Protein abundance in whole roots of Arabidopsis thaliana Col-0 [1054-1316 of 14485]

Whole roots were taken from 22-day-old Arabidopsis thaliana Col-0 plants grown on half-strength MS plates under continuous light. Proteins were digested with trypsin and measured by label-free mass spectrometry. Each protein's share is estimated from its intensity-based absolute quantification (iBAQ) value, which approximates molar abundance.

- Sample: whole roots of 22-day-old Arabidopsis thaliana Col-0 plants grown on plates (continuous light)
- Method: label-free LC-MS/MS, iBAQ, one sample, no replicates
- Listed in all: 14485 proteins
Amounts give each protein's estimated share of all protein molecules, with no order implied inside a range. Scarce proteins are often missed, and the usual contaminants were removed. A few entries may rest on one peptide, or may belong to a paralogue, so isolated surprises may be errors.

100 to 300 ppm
symbol	protein
4CL1	4-coumarate--CoA ligase 1
AAO1	Indole-3-acetaldehyde oxidase
ABCE2	ABC transporter E family member 2
ABCF1	ABC transporter F family member 1
ACCT1	Acetyl-CoA acetyltransferase 1
ACLA-1	ATP-citrate synthase alpha chain protein 1
ACX3	Acyl-coenzyme A oxidase 3, peroxisomal
AIP1-2	Actin-interacting protein 1-2
ALS	Acetolactate synthase, chloroplastic
ALY1	THO complex subunit 4A
ALY2	THO complex subunit 4B
APF2	Aspartyl protease family protein 2
APX3	L-ascorbate peroxidase 3
ARF3	ADP-ribosylation factor 3
ARL8A	ADP-ribosylation factor-like protein 8a
ASB2	Anthranilate synthase beta subunit 2, chloroplastic
ASD1	Alpha-L-arabinofuranosidase 1
At1g01800	NAD(P)-binding Rossmann-fold superfamily protein
At1g02335	Germin-like protein subfamily 2 member 2
At1g09620	Leucine--tRNA ligase, cytoplasmic
At1g12230	transaldolase
At1g16350	Inosine-5'-monophosphate dehydrogenase 2
At1g24050	At1g24050/T23E23_11
At1g26550	Peptidyl-prolyl cis-trans isomerase
At1g26850	Probable methyltransferase PMT2
At1g27350	At1g27330
AT1G29250	
At1g29470	Probable methyltransferase PMT24
At1g30630	Coatomer subunit epsilon-1
At1g42960	Inner membrane localized protein
At1g47710	Serpin-ZX
At1g53070	Lectin-like protein At1g53070
At1g68300	(thale cress) hypothetical protein
At1g71950	Inhibitor I9 domain-containing protein
At1g77520	At1g77520
At1g78830	EP1-like glycoprotein 2
At2g03510	Expressed protein
At2g15220	Plant basic secretory protein (BSP) family protein
At2g18110	Elongation factor 1-delta 2
At2g19940	Probable N-acetyl-gamma-glutamyl-phosphate reductase, chloroplastic
At2g22230	3-hydroxyacyl-[acyl-carrier-protein] dehydratase
At2g25970	K Homology domain-containing protein
At2g26230	Uricase
At2g28790	Pathogenesis-related thaumatin superfamily protein
At2g33410	RRM domain-containing protein
At2g33845	Expressed protein
At2g35010	Thioredoxin O1, mitochondrial
At2g40290	Eukaryotic translation initiation factor 2 subunit alpha homolog
At2g44050	6,7-dimethyl-8-ribityllumazine synthase, chloroplastic
At2g45640	Histone deacetylase complex subunit SAP18
At2g47710	Adenine nucleotide alpha hydrolases-like superfamily protein
At3g02200	Eukaryotic translation initiation factor 3 subunit M
At3g03270	(thale cress) hypothetical protein
At3g03920	Putative H/ACA ribonucleoprotein complex subunit 1-like protein 1
At3g05900	Uncharacterized protein
At3g07320	glucan endo-1,3-beta-D-glucosidase
At3g12050	Uncharacterized protein At3g12050
At3g20820	Leucine-rich repeat-containing N-terminal plant-type domain-containing protein
At3g52990	Pyruvate kinase
At3g56130	Lipoyl-binding domain-containing protein
At3g57890	TBCC domain-containing protein 1
At3g60450	Phosphoglycerate mutase family protein
At4g10320	Isoleucine--tRNA ligase, cytoplasmic
At4g13360	3-hydroxyisobutyryl-CoA hydrolase-like protein 3, mitochondrial
At4g15610	CASP-like protein 1D1
At4g22670	FAM10 family protein At4g22670
At4g29700	Uncharacterized protein
At4g36195	Prolyl carboxypeptidase like protein
At5g01750	Protein LURP-one-related 15
At5g02050	At5g02050
At5g10920	Argininosuccinate lyase, chloroplastic
At5g11560	ER membrane protein complex subunit 1
At5g19860	Uncharacterized protein
At5g22880	Histone H2B.10
At5g28840	GDP-mannose 3,5-epimerase
AT5G41970	
AT5G43960	
At5g44320	Eukaryotic translation initiation factor 3 subunit D
At5g44400	Berberine bridge enzyme-like 26
AT5G46890	
At5g51830	Probable fructokinase-7
At5g54750	Trafficking protein particle complex subunit
AT5G54760	
AT5G59613	
AT5G60160	
At5g64250	Uncharacterized protein
BCAT3	Branched-chain-amino-acid aminotransferase 3, chloroplastic
BCAT4	Methionine aminotransferase BCAT4
BETAB-AD	Beta-adaptin-like protein B
BFRUCT4	Acid beta-fructofuranosidase 4, vacuolar
BGLU44	Beta-glucosidase 44
CARA	Carbamoyl phosphate synthase small chain, chloroplastic
CATHB2	Cathepsin B-like protease 2
CBF5	H/ACA ribonucleoprotein complex subunit 4
CDA1	Cytidine deaminase 1
CEP2	KDEL-tailed cysteine endopeptidase CEP2
ChiC	Class V chitinase
CIB22	NADH dehydrogenase [ubiquinone] 1 beta subcomplex subunit 9
COPT2	Copper transporter 2
CP31A	31 kDa ribonucleoprotein, chloroplastic
CPN60B3	Chaperonin 60 subunit beta 3, chloroplastic
CSD3	Superoxide dismutase [Cu-Zn] 3
CSP4	Cold shock domain-containing protein 4
CSY2	Citrate synthase 2, peroxisomal
CYB561A	Transmembrane ascorbate ferrireductase 1
CYCLASE1	Cyclase-like protein 1
CYN	Cyanate hydratase
CYP20-3	Peptidyl-prolyl cis-trans isomerase CYP20-3, chloroplastic
CYP83A1	Cytochrome P450 83A1
CYTB5-B	Cytochrome b5 isoform B
CYTB5-C	Cytochrome B5 isoform C
DBP	Remorin
DDI1	Protein DNA-DAMAGE INDUCIBLE 1
DHQS	3-dehydroquinate synthase, chloroplastic
DIR9	Dirigent protein 9
DJ1B	Protein DJ-1 homolog B
DJ1E	DJ-1 protein homolog E
DRMH1	Dormancy-associated protein homolog 1
DRP1C	Phragmoplastin DRP1C
DRP2B	Dynamin-2B
DSK2B	Ubiquitin domain-containing protein DSK2b
ECR	Very-long-chain enoyl-CoA reductase
EMB2360	Glutathione reductase, chloroplastic
emb2734	
EMB3004	Bifunctional 3-dehydroquinate dehydratase/shikimate dehydrogenase, chloroplastic
ENODL13	Early nodulin-like protein 13
ENODL17	Early nodulin-like protein 17
ERD7	Protein EARLY-RESPONSIVE TO DEHYDRATION 7, chloroplastic
ERDJ3B	DnaJ protein ERDJ3B
EXL2	Protein EXORDIUM-like 2
EXPA4	Expansin-A4
EXPB3	Expansin-B3
FAX2	Protein FATTY ACID EXPORT 2, chloroplastic
FDH1	Formate dehydrogenase, chloroplastic/mitochondrial
FER1	Ferritin-1, chloroplastic
FER3	Ferritin-3, chloroplastic
FLA1	Fasciclin-like arabinogalactan protein 1
FLA9	Fasciclin-like arabinogalactan protein 9
FMT	Clustered mitochondria protein
GAL1	Galactokinase
GDPDL3	Glycerophosphodiester phosphodiesterase GDPDL3
GDPDL4	Glycerophosphodiester phosphodiesterase GDPDL4
GEP	Probable glutamyl endopeptidase, chloroplastic
GGAT1	Glutamate--glyoxylate aminotransferase 1
GLB1	Nitrogen regulatory protein P-II homolog
GLDP2	Glycine dehydrogenase (decarboxylating) 2, mitochondrial
GLP9	Germin-like protein subfamily 1 member 8
GRF3	14-3-3-like protein GF14 psi
GSA2	Glutamate-1-semialdehyde 2,1-aminomutase 2, chloroplastic
GSTU25	Glutathione S-transferase U25
HDT4	Histone deacetylase HDT4
HHT1	Omega-hydroxypalmitate O-feruloyl transferase
HISN1A	ATP phosphoribosyltransferase 1, chloroplastic
HPR2	Glyoxylate/hydroxypyruvate reductase A HPR2
HSK	Homoserine kinase
HSP70-17	Heat shock 70 kDa protein 17
HSP90-6	Heat shock protein 90-6, mitochondrial
IDH2	Isocitrate dehydrogenase [NAD] regulatory subunit 2, mitochondrial
IMPA2	Importin subunit alpha-2
IVD	Isovaleryl-CoA dehydrogenase, mitochondrial
JAL10	Jacalin-related lectin 10
KAT5	3-ketoacyl-CoA thiolase 5, peroxisomal
KDSB	3-deoxy-manno-octulosonate cytidylyltransferase, mitochondrial
LA1	La protein 1
LACS6	Long chain acyl-CoA synthetase 6, peroxisomal
LEA14	Probable desiccation-related protein LEA14
LHCB5	Chlorophyll a-b binding protein CP26, chloroplastic
LIGB	Extradiol ring-cleavage dioxygenase
LSM3B	Sm-like protein LSM3B
LTP2	Non-specific lipid-transfer protein 2
MAP2B	Methionine aminopeptidase 2B
MDAR3	Monodehydroascorbate reductase 3
MIC60	MICOS complex subunit MIC60, mitochondrial
MIRO1	Mitochondrial Rho GTPase 1
MLP31	MLP-like protein 31
MLP43	MLP-like protein 43
MMT1	Methionine S-methyltransferase
MSRB5	Peptide methionine sulfoxide reductase B5
MTN1	5'-methylthioadenosine nucleosidase
NAA15	N-terminal acetyltransferase A complex auxiliary subunit NAA15
NAD-ME1	NAD-dependent malic enzyme 1, mitochondrial
NADP-ME4	NADP-dependent malic enzyme 4, chloroplastic
NAP1;2	Nucleosome assembly protein 1;2
NAP1;3	Nucleosome assembly protein 1;3
NDB2	External alternative NAD(P)H-ubiquinone oxidoreductase B2, mitochondrial
NPC3	Non-specific phospholipase C3
NSF	Vesicle-fusing ATPase
NSP5	Thiohydroximate-O-sulfate sulfur/sulfate-lyase (nitrile-forming) NSP5
OEP24B	Outer envelope pore protein 24B, chloroplastic
OST1A	Dolichyl-diphosphooligosaccharide--protein glycosyltransferase subunit 1A
OST3B	Probable dolichyl-diphosphooligosaccharide--protein glycosyltransferase subunit 3B
P4H2	Prolyl 4-hydroxylase 2
P4H4	Probable prolyl 4-hydroxylase 4
P5CSB	Delta-1-pyrroline-5-carboxylate synthase B
PAE11	Pectin acetylesterase 11
PAT	Bifunctional aspartate aminotransferase and glutamate/aspartate-prephenate aminotransferase
PDCB4	PLASMODESMATA CALLOSE-BINDING PROTEIN 4
PDIL5-2	Protein disulfide-isomerase 5-2
PER31	Peroxidase 31
PER38	Peroxidase 38
PER42	Peroxidase 42
PER7	Peroxidase 7
PFD2	Prefoldin subunit 2
PGDH2	D-3-phosphoglycerate dehydrogenase 2, chloroplastic
PHB1	Prohibitin-1, mitochondrial
PHB6	Prohibitin-6, mitochondrial
PHT1-1	Inorganic phosphate transporter 1-1
PPT1	Phosphoenolpyruvate/phosphate translocator 1, chloroplastic
PRA1B1	PRA1 family protein B1
PROC1	Pyrroline-5-carboxylate reductase
PRP19B	Pre-mRNA-processing factor 19 homolog 2
PSL4	Glucosidase 2 subunit beta
PTP1	Protein-tyrosine-phosphatase PTP1
PURA1	Transcription factor Pur-alpha 1
PVA11	Vesicle-associated protein 1-1
PYL1	Abscisic acid receptor PYL1
PYR1	Abscisic acid receptor PYR1
PYR4	Dihydroorotase, mitochondrial
RABF1	Ras-related protein RABF1
RACK1B	Small ribosomal subunit protein RACK1y
RANGAP1	RAN GTPase-activating protein 1
RBG3	Glycine-rich RNA-binding protein 3, mitochondrial
RBG4	Glycine-rich RNA-binding protein 4, mitochondrial
RD21C	Probable cysteine protease RD21C
RGGB	RGG repeats nuclear RNA binding protein B
RHD3	Protein ROOT HAIR DEFECTIVE 3
RPL19B	Large ribosomal subunit protein eL19z
RPL24B	Large ribosomal subunit protein eL24y
RPN12A	26S proteasome non-ATPase regulatory subunit 8 homolog A
RPP3A	Large ribosomal subunit protein P3z
RPS12C	Small ribosomal subunit protein eS12y
RPT5A	26S proteasome regulatory subunit 6A homolog A
RSZ21	Serine/arginine-rich splicing factor RSZ21
RTNLB4	Reticulon-like protein B4
SBP1	Selenium-binding protein 1
SCPL49	Serine carboxypeptidase-like 49
SEC13A	Protein transport protein SEC13 homolog A
SEC13B	Protein transport protein SEC13 homolog B
SEC31B	Protein transport protein SEC31 homolog B
SEOA	Protein SIEVE ELEMENT OCCLUSION A
SHM2	Serine hydroxymethyltransferase 2, mitochondrial
SHM3	Serine hydroxymethyltransferase 3, chloroplastic
sks17	
SKU5	Monocopper oxidase-like protein SKU5
STR18	Thiosulfate sulfurtransferase 18
SUR1	S-alkyl-thiohydroximate lyase SUR1
THI1	Thiamine thiazole synthase, chloroplastic
TKL-2	Transketolase-2, chloroplastic
TOM40-1	Mitochondrial import receptor subunit TOM40-1
TUBB9	Tubulin beta-9 chain
TWN2	Valine--tRNA ligase, mitochondrial 1
UAH	Ureidoglycolate hydrolase
UBP13	Ubiquitin C-terminal hydrolase 13
UBP6	Ubiquitin carboxyl-terminal hydrolase 6
UEV1D	Ubiquitin-conjugating enzyme E2 variant 1D
UGT74F2	UDP-glycosyltransferase 74F2
VAMP721	Vesicle-associated membrane protein 721
VHA-D	V-type proton ATPase subunit D
VLN2	Villin-2
VPS29	Vacuolar protein sorting-associated protein 29
VSP2	Vegetative storage protein 2
WPP2	WPP domain-containing protein 2
XYLA	Xylose isomerase